Polar metabolites in serum of tumour-bearing mice on a control diet (Mus musculus)

Serum was taken from male C57 mice with pancreatic ductal adenocarcinoma that were fed a standard control diet. These animals served as the comparison group in a study of how a low-protein diet alters the gut microbiota and anti-tumour immunity. Polar metabolites were measured with a targeted panel using hydrophilic-interaction chromatography and multiple-reaction monitoring.

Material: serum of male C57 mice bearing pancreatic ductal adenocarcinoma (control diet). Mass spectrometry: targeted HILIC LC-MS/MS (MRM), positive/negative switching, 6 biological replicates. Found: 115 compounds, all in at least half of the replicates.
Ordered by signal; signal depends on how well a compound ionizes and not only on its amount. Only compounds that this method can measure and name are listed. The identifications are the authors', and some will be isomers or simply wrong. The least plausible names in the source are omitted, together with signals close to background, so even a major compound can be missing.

Glutamine; Alanine; Citric acid; Lysine; Creatine; Citrulline; Taurine; Ureidopropionic acid.
Serine; Ribose 5-phosphate; Cystine; Tyrosine; Histidine; Threonine; Glycolic acid: found in 5 of 6; Glutamic acid.
Arginine; Proline; Citramalic acid: found in 5 of 6; Argininosuccinic acid; Valine; Betaine; Succinic acid: found in 4 of 6; Malic acid.
Methionine; IMP; Trehalose; Asparagine; 3-Phosphoglyceric acid; Tryptophan; 2-Phosphoglyceric acid; Leucine.
Phenylalanine; Anserine; ADP; Isoleucine; 2-Aminoadipic acid; cis-Aconitic acid; Glycerophosphocholine; Phosphoethanolamine.
Phosphoenolpyruvic acid: found in 5 of 6; Isocitric acid; Glycine: found in 5 of 6; Aspartic acid; Carnitine; 3-Hydroxybutyric acid; ADP-ribose; Methylmalonic acid: found in 3 of 6.
Ornithine; CAR 2:0; GMP; UDP-glucose: found in 5 of 6; AMP; Glucose 6-phosphate; Gluconic acid: found in 5 of 6; Uric acid.
Choline; 1-Methylhistidine; Creatinine; Mannose 6-phosphate; Glycerol 2-phosphate; ATP; UDP-N-acetylglucosamine; Phosphocholine.
Allantoin; Nicotinamide: found in 3 of 6; UMP; Ophthalmic acid; Homocysteine: found in 5 of 6; Histamine: found in 4 of 6; Galactaric acid: found in 5 of 6; Homocitrulline: found in 3 of 6.
Fructose 6-phosphate; S-Adenosylmethionine; Glucose 1-phosphate; N-Acetylaspartic acid; gamma-Glu-Ala; GDP; 3-Methylhistidine; gamma-Glu-Val.
N-Acetylglutamine: found in 4 of 6; CDP-choline; Pyridoxine: found in 3 of 6; 5-Aminopentanoic acid; N6-Acetyllysine; Methionine sulfoxide; Glycerol 3-phosphate; Mannosamine: found in 4 of 6.
Dimethylglycine: found in 3 of 6; Phosphoserine: found in 3 of 6; 4-Guanidinobutanoic acid; Trimethyllysine; UDP: found in 4 of 6; Deoxycarnitine; Thiamine monophosphate; Riboflavin.
Erythronic acid; NMN: found in 4 of 6; Threonic acid: found in 5 of 6; N-Acetyllysine; ADMA; Diaminopimelic acid: found in 5 of 6; 1,3-Diaminopropane: found in 3 of 6; gamma-Glu-Met: found in 5 of 6.
2-Methylcitric acid: found in 3 of 6; Pantothenic acid; CAR 3:0;DC; CAR 3:0; Glutarylcarnitine; dAMP: found in 5 of 6; GABA: found in 5 of 6; 1-Methyladenosine.
N-Acetylcadaverine; 7-Methylguanosine: found in 3 of 6; Adenosine: found in 4 of 6.

Amino acids such as glutamine, alanine and lysine lead the list, together with creatine, citrulline and taurine. Nucleotides and phosphorylated sugars such as ATP, ADP and ribose 5-phosphate are also detected. In serum these can come from blood cells and platelets during clotting. Ranks follow instrument signal, which differs between compounds, so they are not a direct guide to concentration.